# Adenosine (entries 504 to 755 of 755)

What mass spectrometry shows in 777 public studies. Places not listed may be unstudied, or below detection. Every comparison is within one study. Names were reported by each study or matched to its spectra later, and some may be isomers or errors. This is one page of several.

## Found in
• rhizosphere soil (microbial community with Zea mays); 1 study
• rhizosphere soil (microbial community with Carthamus tinctorius); 1 study
• agricultural soil (microbial community); 1 study
• compost (microbial community with Agaricus bisporus); 1 study
• fermented vegetable (microbial community with Brassica napus with Allium chrysanthum); 1 study
• seawater (microbial community); 1 study
• hot spring microbial mat (microbial community); 1 study
• supragingival dental plaque (microbial community with Homo sapiens); 1 study
• stinky tofu brine (microbial community with Glycine max); 1 study
• hindgut (microbial community with Bombus terrestris); 1 study
• rhizosphere soil (microbial community with Arachis hypogaea); 1 study
• rhizosphere soil (microbial community with Glycine max); 1 study

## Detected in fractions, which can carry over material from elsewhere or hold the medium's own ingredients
• root exudate, root exudates (Achillea millefolium); 1 study
• cultured cells, extracellular vesicles (Alicyclobacillus acidoterrestris); 1 study
• root exudate, root exudates (Alopecurus pratensis); 1 study
• root exudate, root exudates (Arabidopsis thaliana); 1 study
• cell suspension culture, soluble fraction (Arabidopsis thaliana); 1 study
• leaf surface, surface wash (Arabidopsis thaliana); 1 study
• root exudate, root exudates (Arrhenatherum elatius); 1 study
• cultured cells, culture medium (Bacillus subtilis); 1 study
• root apoplastic fluid, culture medium (Brassica rapa with Pseudomonas sp.); 1 study
• root exudates (Brassica rapa); 1 study
• duodenum, mucus (Camelus bactrianus); 1 study
• jejunum, mucus (Camelus bactrianus); 1 study
• ileum, mucus (Camelus bactrianus); 1 study
• cultured cells, culture medium (Coscinodiscus radiatus with Mameliella sp. CS4); 1 study
• cultured cells, extracellular vesicles (Coscinodiscus radiatus); 1 study
• root exudate, root exudates (Dactylis glomerata); 1 study
• cultured cells, culture medium (Enterococcus faecalis); 1 study
• cultured cells, culture medium (Enterococcus faecium); 1 study
• cultured cells, culture medium (Escherichia coli); 1 study
• root exudate, root exudates (Galium mollugo); 1 study
• root exudate, root exudates (Galium verum); 1 study
• seawater, dissolved metabolites (Gorgonia ventalina); 1 study
• root exudate (Haloxylon ammodendron); 1 study
• fruit, extracellular vesicles (Hippophae rhamnoides); 1 study
• PANC-1 cells, culture medium (Homo sapiens); 1 study
• Caco-2 cells, culture medium (Homo sapiens); 1 study
• HCE-T cells, culture medium (Homo sapiens); 1 study
• red blood cells, erythrocytes (Homo sapiens); 1 study
• HepaRG cells, culture medium (Homo sapiens); 1 study
• cultured cells, culture medium (Lacticaseibacillus rhamnosus); 1 study
• leaf apoplast, apoplastic fluid (Lactuca sativa with Escherichia coli); 1 study
• leaf surface, surface exudates (Lactuca sativa with Escherichia coli); 1 study
• cultured cells, culture medium (Limosilactobacillus fermentum); 1 study
• root exudate, root exudates (Lolium perenne); 1 study
• cultured cells, culture medium (Microcystis aeruginosa); 1 study
• cultured cells, culture medium (Micromonas pusilla); 1 study
• cultured cells, culture medium (Morganella morganii); 1 study
• MSIE cells, culture medium (Mus musculus); 1 study
• cultured cells, culture medium (Myxococcus xanthus); 1 study
• root exudate (Oryza sativa); 1 study
• seawater, dissolved metabolites (Plexaura homomalla); 1 study
• root exudate, root exudates (Poa pratensis); 1 study
• seawater, dissolved metabolites (Porites astreoides); 1 study
• cultured cells, culture medium (Providencia stuartii); 1 study
• root, root exudate (Prunus persica); 1 study
• seawater, dissolved metabolites (Pseudodiploria strigosa); 1 study
• hydroponic culture solution, root exudates (Pseudostellaria heterophylla); 1 study
• hydroponic culture solution, root exudates (Pseudostellaria heterophylla with Peucedanum praeruptorum); 1 study
• seawater, dissolved metabolites (Ramicrusta textilis); 1 study
• root exudate, root exudates (Ranunculus acris); 1 study
• hepatocytes, culture medium (Rattus norvegicus); 1 study
• cultured cells, culture medium (Rhizopus microsporus); 1 study
• cultured cells, extracellular vesicles (Shewanella oneidensis); 1 study
• seawater, dissolved metabolites (Siderastrea siderea); 1 study
• cultured cells, culture medium (Staphylococcus epidermidis); 1 study
• cultured cells, culture medium (Staphylococcus saprophyticus); 1 study
• cultured cells, culture medium (Streptomyces sp. HU2014); 1 study
• cultured cells, culture medium (Thalassiosira pseudonana); 1 study
• cultured cells, culture medium (Thalassiosira pseudonana with Ruegeria pomeroyi); 1 study
• cultured cells, culture medium (Thalassiosira pseudonana with Stenotrophomonas sp. SKA14); 1 study
• root exudates (Zostera marina); 1 study
• seawater, dissolved fraction (microbial community); 1 study
• cultured cells, culture medium (microbial community); 1 study
• synthetic bacterial community culture, culture medium (microbial community); 1 study
• sponge-associated seawater, dissolved organic matter (microbial community with Agelas sp.); 1 study
• sponge-associated seawater, dissolved organic matter (microbial community with Iotrochota birotulata); 1 study
• sponge-associated seawater, dissolved organic matter (microbial community with Ircinia strobilina); 1 study
• coral reef seawater, dissolved organic matter (microbial community); 1 study
• coral reef seawater, dissolved fraction (microbial community); 1 study
• seawater, dissolved organic matter (microbial community with Pleuromamma xiphias); 1 study
• seawater, dissolved metabolites (microbial community); 1 study
• deep seawater, dissolved organic matter (microbial community); 1 study
• hydrothermal vent fluid, dissolved organic matter (microbial community); 1 study
• biological soil crust, soil water (microbial community); 1 study
• anaerobic digester, supernatant (microbial community); 1 study
• fecal microbiota, extracellular vesicles (microbial community); 1 study

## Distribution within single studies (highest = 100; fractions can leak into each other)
• Vitex negundo: stem 100, leaf 55, flower 13
• Homo sapiens: blood plasma 100, blood 7, red blood cells 6
• Homo sapiens: blood plasma 100, blood 7, red blood cells 4

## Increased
• human T cells expanded in culture from peripheral blood mononuclear cells after anti-CD3/CD28 activation; 10 mM lactic acid vs control medium (12 days): 1.6x (n=4)
• axenic amastigotes of Leishmania lainsoni EGFP clone; potassium antimonyl tartrate (48 h) vs untreated exponential phase, axenic amastigotes: 1.7x (n=4)
• blood plasma of 40-week-old rats; spontaneously hypertensive rats vs Wistar-Kyoto rats: 2.8x (n=6)
• EDTA blood plasma of adults; transplant recipients at acute GvHD onset vs healthy sibling donors: 1.7x (n=12)
• blood plasma of adults; primary tolerant transplant recipients vs their healthy sibling donors: 1.8x (n=18)
• blood serum of female Sprague-Dawley rats; six-pesticide mixture at ADI (90 days) vs untreated: 1.6x (n=10)
• blood serum of C57BL/6 mice with cerulein-induced acute pancreatitis; Saccharomyces boulardii vs none, both with acute pancreatitis: 2.3x (n=6)
• cultured bloodstream-form Trypanosoma brucei Lister 427 cells; acoziborole-resistant (drug withdrawn 48 h) vs wild type, both without drug: 5.1x (n=4)
• mid-brain segment including basal ganglia of C57BL/6 mice; postnatal day 56 vs postnatal day 21, vehicle-treated: 3x (n=6)
• human Calu-3 lung adenocarcinoma cells; 10 µM niclosamide vs DMSO vehicle, both SARS-CoV-2-infected (24 h): 5.3x (n=4)
• cecal contents of mice; intestinal Muc2 knockout vs wild type, both with cerulein-induced acute pancreatitis: 1.5x (n=5)
• cecal content of 7-week-old female C57BL/6 mice; Charles River (hyperparasitemia-susceptible) vs Jackson (resistant) vendor mice: 5.3x (n=6)
• cecal content of 7-week-old female C57BL/6 mice; Envigo (hyperparasitemia-susceptible) vs Jackson (resistant) vendor mice: 14x (n=6)
• colon tissue of male C57BL/6 mice; DSS-induced colitis vs healthy control: 2x (n=6)
• colonies of Bacillus siamensis BT-9-1 grown on YM agar; saline-alkali stress (pH 8.5, 0.5% NaCl) vs normal medium: 1.7x (n=3)
• cultured cells of the green microalga Raphidocelis subcapitata; sertraline 1960 µg/L (24 h) vs DMSO solvent control: 2.4x (n=5)
• cultured cells of the green microalga Raphidocelis subcapitata; sertraline 4900 µg/L (24 h) vs DMSO solvent control: 1.6x (n=4)
• Candida glabrata cells cultured in DMEM for 3 h; ASN2 deletion vs wild type: 1.6x (n=6)
• cultured cells of the haptophyte Prymnesium (Chrysochromulina) polylepis CCMP1757; nitrogen stress vs nutrient replete: 2.6x (n=3)
• Staphylococcus aureus strain BPH2819 cells; human serum vs RPMI medium: 2.2x (n=6)
• Staphylococcus aureus strain BPH2900 cells; human serum vs RPMI medium: 1.8x (n=6)
• Staphylococcus aureus strain BPH2947 cells; human serum vs RPMI medium: 2.1x (n=6)
• Staphylococcus aureus strain BPH2986 cells; human serum vs RPMI medium: 1.9x (n=6)
• cells of Streptococcus pyogenes strain PS006 (M28); pooled human serum vs RPMI 1640 medium: 2.8x (n=6)
• cells of Streptococcus pyogenes strain PS003 (M77); pooled human serum vs RPMI 1640 medium: 1.8x (n=6)
• Schizosaccharomyces pombe 972 h- cells grown in EMM2 minimal medium; 0% glucose (fasting) vs 2% glucose: 15x (n=3)
• cells of Phaeodactylum tricornutum CCMP 2561 cultures; 60 PSU vs 35 PSU salinity (24 h): 1.8x (n=5)
• Escherichia coli K-12 cells grown in shake flasks; acetate vs glucose as carbon source: 1.6x (n=3)
• Escherichia coli K-12 cells grown in shake flasks; succinate vs glucose as carbon source: 1.8x (n=3)
• Escherichia coli K-12 cells grown in shake flasks; stationary phase (1 d) vs exponential phase, on glucose: 23x (n=3)
• Escherichia coli K-12 cells grown in shake flasks; stationary phase (3 d) vs exponential phase, on glucose: 200x (n=3)
• Staphylococcus aureus Newman cells grown 12 h in TSB; citZ deletion vs none, both in citB transposon mutant: 1.7x (n=6)
• Staphylococcus aureus Newman cells grown 12 h in TSB; ccpE deletion vs none, both in citB transposon mutant: 1.8x (n=6)
• Staphylococcus aureus RN4220 cells grown 5 h in basic medium; micrococcin P1 plasmid pD4-19 vs plasmid-free: 2x (n=3)
• cells of the diatom Coscinodiscus radiatus RCC 7277 (intracellular metabolites); Marinobacter sp. CS1 filtrate vs control medium, young cells: 2x (n=5)
• cells of the diatom Coscinodiscus radiatus RCC 7277 (intracellular metabolites); Mameliella sp. CS4 filtrate vs control medium, young cells: 2.4x (n=5)
• cells of the diatom Coscinodiscus radiatus RCC 7277 (intracellular metabolites); Marinobacter sp. CS1 filtrate vs control medium, old cells: 4.3x (n=5)
• culture medium of the diatom Coscinodiscus radiatus RCC 7277 (extracellular metabolites); old vs young cells, both in control medium for 3 days: 4.8x (n=5)
• culture medium of the diatom Coscinodiscus radiatus RCC 7277 (extracellular metabolites); Mameliella sp. CS4 filtrate vs control medium, young cells: 2.5x (n=5)
• Mesotaenium endlicherianum SAG 12.97 cells grown on solid medium; 3 h UV-B vs control light, at 6 h: 1.5x (n=3)
• bacterial pellets of a PVC-degrading consortium enriched from plateau pika gut microbiota; PVC vs corn straw as sole carbon source: 3.7x (n=6)
• feces of mice; cefoperazone in drinking water vs clean water: 1.5x (n=5)
• feces of mice; Hypsizygus marmoreus vs none, both on a high-fat diet: 2x (n=5)
• feces of adults; anemia of chronic renal failure vs healthy controls: 1.8x (n=20)
• fruit of cultivated strawberry (Fragaria x ananassa 'Benihoppe'); white vs full red stage, FaCMT3 mutant fruit: 9.2x (n=6)
• fruit of Solanum lycopersicum cv. Ailsa Craig plants; 54 vs 40 days post-anthesis, wild type: 8.1x (n=3)
• human H9 embryonic stem cells; PRODH knockdown vs scrambled shRNA, primed state: 2.5x (n=6)
• culture medium of human HepaRG cells; 10 µM tebufenpyrad vs DMSO control, 24 h: 4.2x (n=3)
• culture medium of human HepG2 cells; 72 h vs 0 h of medium conditioning by cells: 4.6x (n=3, technical repeats)
• immortalized mouse J2 macrophages; cowpox virus infection (MOI 0.5, 24 h) vs uninfected: 1.6x (n=6)
• left kidneys of male C57BL/6J mice; unilateral ureteral obstruction (14 days) vs sham, proximal tubule Insig1 knockout: 1.6x (n=5)
• whole zebrafish larvae at 4 days post fertilization; glo1/akr1a1a double knockout vs wild type: 1.8x (n=4)
• leaves of 5-week-old Arabidopsis thaliana plants (Col-0 background); P. syringae DC3000 vs mock (72 h), med16 mutant: 2.3x (n=4)
• leaves of 5-week-old Arabidopsis thaliana plants (Col-0 background); P. syringae DC3000 vs mock (72 h), med18 mutant: 1.5x (n=4)
• leaves of 5-week-old Arabidopsis thaliana plants (Col-0 background); P. syringae DC3000 vs mock (72 h), cdk8 mutant: 1.8x (n=4)
• leaves of 5-week-old Arabidopsis thaliana plants (Col-0 background); med16 mutant vs wild type, both 72 h after P. syringae infection: 1.6x (n=4)
• leaves of 5-week-old Arabidopsis thaliana plants (Col-0 background); med18 mutant vs wild type, both 72 h after P. syringae infection: 1.6x (n=4)
• liver of 8-week-old Kunming mice; heat stress (39 °C, 10 h/day, 7 days) vs normal temperature, both with saline gavage: 3x (n=3)
• medial prefrontal cortex of adult male C57BL/6J mice; sodium butyrate (5 g/L, 1 week) vs untreated, both Scgn knockout: 2.4x (n=6)
• lyophilized dairy products made from cow's milk; yogurt (fermented) vs non-fermented milk: 3x (n=5)
• red blood cells separated from blood of healthy young human volunteers; 34 h vs 10 h fasting: 2.3x (n=4)
• rhizosphere soil of flowering safflower (Carthamus tinctorius) in field plots in Yunnan; apple orchard intercropping at Lijiang vs soybean–safflower rotation at Chenghai: 1.6x (n=6)
• root exudates of hydroponically grown Oryza sativa Zhonghua 11 plants; PpPEPC1b overexpression vs wild type, both under low phosphate: 1.6x (n=3)
• whole 11-day-old Arabidopsis thaliana Col-0 seedlings grown on agar plates; heat 45 °C for 5 h vs unstressed control: 4.4x (n=3)
• whole 11-day-old Arabidopsis thaliana Col-0 seedlings grown on agar plates; 2-day recovery after heat vs unstressed control: 11x (n=3)
• gastric tissue of H. pylori-infected C57BL/6 mice; Cth knockout vs wild type, both H. pylori-infected: 1.7x (n=8)

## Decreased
• human A549 lung adenocarcinoma cells; influenza A H1N1 (WSN) infection vs mock: 6.1x (n=6)
• human adipocytes differentiated in vitro from adipose-derived mesenchymal stem cells; 10 µM cadmium chloride (48 h) vs untreated: 2.7x (n=6)
• anthers of Triticum aestivum plants at flowering; Fusarium graminearum co-culture 24 h vs 0 h: 7.3x (n=3)
• axenic amastigotes of Leishmania lainsoni EGFP clone vs promastigotes of Leishmania lainsoni EGFP clone; axenic amastigotes vs promastigotes, both in exponential phase: 5.3x (n=4)
• brain of rats; middle cerebral artery occlusion stroke vs sham surgery: 3.9x (n=6)
• cecal contents of C57 mice; DSS-induced colitis vs healthy control: 2.5x (n=8)
• cecal contents of male C57BL/6J mice; high-fat diet vs normal chow, both under normal light/dark cycle: 1.8x (n=6)
• colonic contents of mice; antibiotic cocktail vs none, both with DHA: 9x (n=6)
• colonic contents of mice; antibiotic cocktail vs none, both with EPA: 5.5x (n=6)
• colonic contents of mice; ampicillin vs none, both with EPA: 2.7x (n=6)
• colonic contents of mice; metronidazole vs none, both with DHA: 4.1x (n=6)
• colonic contents of mice; vancomycin vs none, both with DHA: 14x (n=6)
• brain heart infusion broth culture medium of Fusobacterium mortiferum ATCC 25557; broth after Fusobacterium mortiferum growth vs uninoculated broth: 4.6x (n=4)
• Candida glabrata cells incubated in DMEM; ASN2 deletion vs wild type, both 3 h in DMEM: 2.6x (n=6)
• Salmonella enterica serovar Typhimurium cells grown in M9 broth to OD 0.6; slyA deletion vs wild type: 2.5x (n=6)
• cells of Klebsiella pneumoniae clinical isolate AJ218; pooled human serum (2 h) vs RPMI 1640 medium, strain AJ218: 1.9x (n=6)
• cells of Streptococcus pyogenes strain SP444 (M4); pooled human serum vs RPMI 1640 medium: 1.5x (n=6)
• Schizosaccharomyces pombe 972 h- cells grown in EMM2 minimal medium; 0.02% glucose (starvation) vs 2% glucose: 5.6x (n=3)
• Schizosaccharomyces pombe 972 h- cells grown in EMM2 minimal medium; 0.03% glucose vs 2% glucose: 3.7x (n=3)
• Schizosaccharomyces pombe 972 h- cells grown in EMM2 minimal medium; 0.04% glucose vs 2% glucose: 3.4x (n=3)
• Schizosaccharomyces pombe 972 h- cells grown in EMM2 minimal medium; 0.08% glucose vs 2% glucose: 4.8x (n=3); this study has 4 more such comparisons
• Streptococcus pneumoniae D39 cells grown in chemically defined medium; manganese stress vs untreated: 4.3x (n=6)
• Streptococcus pneumoniae D39 cells grown in chemically defined medium; zinc stress vs untreated: 2.6x (n=6)
• methanol extracts of Escherichia coli BL21-derived expression strains grown in LB; IPTG plus PPDA vs no inducer, BL21(IL3) pET15b-eGFP: 2.1x (n=3)
• Staphylococcus aureus RN4220 cells grown 5 h in basic medium; adapted citZ mutant vs initial transformant, both carrying pD4-19: 5.6x (n=3)
• wild-type Schizosaccharomyces pombe 972 h- cells grown in EMM2 medium; 30 min nitrogen starvation vs before starvation: 1.9x (n=3)
• wild-type Schizosaccharomyces pombe 972 h- cells grown in EMM2 medium; 60 min nitrogen starvation vs before starvation: 1.5x (n=3)
• DMEM/F12 culture medium; E. coli-conditioned vs fresh DMEM/F12 medium: 350x (n=5)
• definitive endoderm cells differentiated from human pluripotent stem cells vs human pluripotent stem cells; definitive endoderm vs pluripotent stem cells, wild type: 7.7x (n=8)
• embryos of developing Juglans mandshurica fruit; 70 vs 30 days after pollination: 3.1x (n=3)
• embryos of developing Juglans mandshurica fruit; 90 vs 30 days after pollination: 7.6x (n=3)
• feces of adult C57BL/6J mice; DSS-induced colitis vs untreated control: 5.6x (n=8)
• feces of mice; high-fat diet vs control diet: 4.9x (n=3)
• faeces of 8-week-old male C57BL/6 mice; antibiotic cocktail (3 days) vs untreated: 2.9x (n=38)
• feces of pet cats; alimentary small cell lymphoma vs healthy: 2.1x (n=11)
• feces of Gansu red deer (Cervus elaphus kansuensis); wild vs captive red deer: 8.5x (n=6)
• feces of female C57BL/6J mice; antibiotic treatment vs untreated: 3x (n=8)
• mung bean sour liquid, a traditionally fermented food; 12 h vs 1 h of fermentation: 1.8x (n=6)
• mung bean sour liquid, a traditionally fermented food; 24 h vs 1 h of fermentation: 2.7x (n=6)
• Huang Suan fermented vegetable made from young rapeseed pods and Allium chrysanthum; fermentation day 5 vs day 0: 12x (n=3)
• Huang Suan fermented vegetable made from young rapeseed pods and Allium chrysanthum; fermentation day 10 vs day 0: 32x (n=3)
• Huang Suan fermented vegetable made from young rapeseed pods and Allium chrysanthum; fermentation day 15 vs day 0: 43x (n=3)
• Huang Suan fermented vegetable made from young rapeseed pods and Allium chrysanthum; fermentation day 20 vs day 0: 52x (n=3)
• fruit of Solanum lycopersicum cv. Ailsa Craig plants; nor mutant vs wild type, 54 days post-anthesis: 12x (n=3)
• heads of mixed-sex adult Drosophila melanogaster on the iso31 background; redeye mutant vs iso31 control: 2.1x (n=5)
• left ventricular myocardium of male C57BL/6J mice; myocardial ischemia-reperfusion (infarct border zone) vs sham: 3.3x (n=8)
• top 5 mm of a hot spring chlorophototrophic microbial mat (Mushroom Spring, Yellowstone); late morning (11:00 h) vs predawn (03:00 h): 1.5x (n=3)
• porcine immature Sertoli cells; chloroquine (20 µM, 36 h) vs untreated: 1.7x (n=4)
• jejunum of yak calves; ETEC challenge vs unchallenged control: 3.6x (n=8)
• surgically resected human kidney tissue from clear cell renal cell carcinoma patients; ccRCC tumour vs adjacent normal kidney: 1.5x (n=11)
• kidney of adult male C57BL/6 mice; unilateral ischemia-reperfusion vs sham surgery (day 10): 3.9x (n=4)
• whole larvae of the parasitic nematode Anisakis simplex; L4 larvae (from dolphin) vs L3 larvae (from hake): 3.8x (n=4)
• infiltrated local rosette leaves of 4-5-week-old Arabidopsis thaliana Col-0 plants; avirulent Psm avrRpm1 vs mock infiltration (48 h), local leaves: 2.7x (n=6)
• leaves of field-grown Vitis vinifera 'Malvasia Fina' vines; esca scorched vs chlorotic leaves: 1.7x (n=6)
• leaves of 5-week-old Arabidopsis thaliana plants (Col-0 background); P. syringae DC3000 vs mock (24 h), med18 mutant: 1.7x (n=4)
• leaves of 5-week-old Arabidopsis thaliana plants (Col-0 background); P. syringae DC3000 vs mock (24 h), med25 mutant: 1.7x (n=4)
• liver of mouse embryos in late gestation; embryonic day 19.5 vs 15.5: 4.2x (n=6)
• liver of male ICR mice; tetracycline vs saline: 4.4x (n=7)
• promastigotes of Leishmania lainsoni EGFP clone; stationary phase vs exponential phase, promastigotes: 4.2x (n=4)
• dorsolateral prostate lobes of 24-week-old FVB mice; Hi-MYC vs wild type, both on control diet: 11x (n=6)
• dorsolateral prostate lobes of 24-week-old FVB mice; Hi-MYC vs wild type, both on high-fat diet: 10x (n=6)
• polar metabolite extracts of mouse RAW 264.7 macrophage cells; LPS (100 ng/ml, 24 h) vs untreated: 3.1x (n=3)
• roots of Peucedanum praeruptorum plants; flowering vs vegetative stage (root): 2.4x (n=3)
• roots of Peucedanum praeruptorum plants; fruiting vs vegetative stage (root): 4.1x (n=3)
• rumen fluid of Zhongdian yaks; intensive feeding on total mixed ration vs pasture grazing (60 days): 15x (n=7)
• saliva of healthy human adults after overnight fasting; elderly (about 76 years) vs young adults (about 30 years): 2.4x (n=13)
• developing grains of field-grown Oryza sativa; 28 vs 14 days after flowering, cultivar 9311: 6.7x (n=4)
• developing grains of field-grown Oryza sativa; 28 vs 14 days after flowering, cultivar Nipponbare: 2.1x (n=4)
• developing grains of field-grown Oryza sativa; 28 vs 14 days after flowering, cultivar Nongken 58: 2.6x (n=4)
• developing grains of field-grown Oryza sativa; 28 vs 14 days after flowering, cultivar Qingfengai: 2.8x (n=4)
• human semen; men aged 45-54 vs men aged 26-30: 2.9x (n=30)
• shoots of soil-grown Lotus japonicus Gifu plants at 28 days; NaCl stepwise to 150 mM vs no salt: 2.1x (n=6)
• skin biopsies from the lower leg of older human adults; acute wound edge day 1 vs unwounded skin: 1.6x (n=13)
• skin biopsies from the lower leg of older human adults; acute wound edge day 7 vs unwounded skin: 1.7x (n=13)
• spermatozoa from the cauda epididymis of 8-week-old male mice; germ cell-specific Cpt1b knockout vs control: 22x (n=10)
• stems of Peucedanum praeruptorum plants; flowering vs vegetative stage (stem): 3.4x (n=3)
• stems of Peucedanum praeruptorum plants; fruiting vs vegetative stage (stem): 4.3x (n=3)
• Changsha stinky tofu fermentation brine; 15 days vs 0 days of fermentation: 24x (n=6)
• Changsha stinky tofu fermentation brine; 30 days vs 0 days of fermentation: 10x (n=6)
• Changsha stinky tofu fermentation brine; 45 days vs 0 days of fermentation: 13x (n=6)
• Changsha stinky tofu fermentation brine; 60 days vs 0 days of fermentation: 21x (n=6)
• Th1 cells differentiated in vitro from splenic naive CD4+ T cells of C57BL/6J mice; GAT-2 knockout vs wild type: 2x (n=4)
• tubers of 'Tiegun' yam (Dioscorea polystachya); 180 vs 90 days after planting: 1.6x (n=6)
• human urine; chronic kidney disease vs healthy: 2.7x (n=9)

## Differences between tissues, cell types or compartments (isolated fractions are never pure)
• Homo sapiens; plasma vs whole blood: 15x higher (n=4)
• Mus musculus; colonic vs duodenal contents, control mice: 11x higher (n=6)
• Vitex negundo; flower vs stem: 6.9x lower (n=3)
• Vitex negundo; flower vs leaf: 4.7x lower (n=3)
• Populus deltoides; phloem vs leaf, untreated trees: 10x lower (n=3)
• Homo sapiens; red blood cells vs plasma: 16x lower (n=3)
• Homo sapiens; red blood cell fraction vs plasma: 23x lower (n=4)
• Mus musculus; renal medulla vs renal cortex, wild type: 3.4x higher (n=11)
• particulate matter (0.2–0.7 µm) collected on 0.2 µm Omnipore filters after GF/F filtration of western Atlantic Ocean seawater; below 1000 m vs upper 150 m: 9.5x lower (n=15)
• particulate matter (>0.7 µm) collected on GF/F filters from western Atlantic Ocean seawater; 175–930 m vs upper 150 m: 4.1x lower (n=19)
• particulate matter (0.2–0.7 µm) collected on 0.2 µm Omnipore filters after GF/F filtration of western Atlantic Ocean seawater; 175–930 m vs upper 150 m: 11x lower (n=18)